# PC P-16:0_18:2

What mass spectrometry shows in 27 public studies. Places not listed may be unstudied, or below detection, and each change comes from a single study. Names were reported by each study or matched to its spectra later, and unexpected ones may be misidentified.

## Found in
• blood plasma (Homo sapiens) — 5 studies
• blood serum (Homo sapiens) — 4 studies
• blood serum (Mus musculus) — 3 studies
• blood serum (Bos taurus) — 1 study
• blood plasma (Gallus gallus) — 1 study
• blood plasma (Gallus gallus with Mycoplasma synoviae) — 1 study
• colorectal tumor (Homo sapiens) — 1 study
• HEK293T cells (Homo sapiens) — 1 study
• kidney (Homo sapiens) — 1 study
• bronchial epithelial lining fluid (Homo sapiens) — 1 study
• sputum (Homo sapiens) — 1 study
• Ramos cells (Homo sapiens) — 1 study
• saliva (Homo sapiens) — 1 study
• blood plasma (Mus musculus) — 1 study
• skeletal muscle (Mus musculus) — 1 study
• visceral white adipose tissue (Mus musculus) — 1 study
• blood serum (Rattus norvegicus) — 1 study
• cardiomyocytes (Rattus norvegicus) — 1 study
• biceps femoris muscle (Sus scrofa) — 1 study
• heart (Sus scrofa) — 1 study
• blood serum (Sus scrofa) — 1 study

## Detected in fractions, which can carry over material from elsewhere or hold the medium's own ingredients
• Huh7 cells, Golgi apparatus (Homo sapiens) — 1 study

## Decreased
• acute GvHD onset vs no GvHD, both after allogeneic stem cell transplant [EDTA blood plasma of adults]: 2.2× (n=12)
• transplant recipients at acute GvHD onset vs healthy sibling donors [EDTA blood plasma of adults]: 2.5× (n=12)
• transplant recipients at acute GVHD onset vs healthy sibling donors [human EDTA blood plasma from adults in HLA-identical sibling stem cell transplant pairs]: 1.8× (n=26)
• BCR knockout vs wild type, untreated [human Ramos Burkitt lymphoma cells]: 3.1× (n=4)